2-Oxo-4-methylthiobutanoic acid

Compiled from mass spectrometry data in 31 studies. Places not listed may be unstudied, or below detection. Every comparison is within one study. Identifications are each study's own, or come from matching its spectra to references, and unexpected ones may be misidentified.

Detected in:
- feces (Mus musculus); 5 studies
- feces (Homo sapiens); 2 studies
- cecal contents (Mus musculus); 2 studies
- cultured cells (Bacteria); 1 study
- mesophyll cells (Brassica napus); 1 study
- feces (Felis catus); 1 study
- ileal contents (Gallus gallus); 1 study
- cecal contents (Gallus gallus); 1 study
- cecum (Gallus gallus); 1 study
- H1792 cells (Homo sapiens); 1 study
- AGS cells (Homo sapiens with Helicobacter pylori); 1 study
- AGS cells (Homo sapiens with Helicobacter pylori with Latilactobacillus sakei); 1 study
- AGS cells (Homo sapiens); 1 study
- SCC13 cells (Homo sapiens); 1 study
- feces (Mus musculus with Rhizopus microsporus); 1 study
- blood plasma (Mus musculus); 1 study
- colonic contents (Mus musculus); 1 study
- colon contents (Mus musculus); 1 study
- cultured cells (Proteus mirabilis); 1 study
- blood serum (Rattus norvegicus); 1 study
- hippocampus (Rattus norvegicus); 1 study
- cultured cells (Salmonella enterica); 1 study
- feces (Trachemys scripta elegans); 1 study
- bloodstream form (Trypanosoma brucei); 1 study
- aerobic granular sludge (microbial community); 1 study

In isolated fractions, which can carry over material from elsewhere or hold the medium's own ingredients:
- cultured cells, outer membrane vesicles (Escherichia coli); 1 study

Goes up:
- feces of male C57BL/6N mice | 1% mucin in drinking water (1 month) vs normal water | 6.1x (n=5)

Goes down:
- brain heart infusion broth culture medium of Fusobacterium mortiferum ATCC 25557 | broth after Fusobacterium mortiferum growth vs uninoculated broth | 20x (n=4)
- feces of mice | non-absorbable antibiotics vs saline, both after total lung irradiation | 6.9x (n=6)